**trans-Piceid**

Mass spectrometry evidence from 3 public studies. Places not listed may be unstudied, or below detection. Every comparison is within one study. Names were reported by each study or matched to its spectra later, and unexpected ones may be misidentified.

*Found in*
grape juice (Vitis labrusca); 1 study
wine (Vitis vinifera); 1 study
berry (Vitis vinifera); 1 study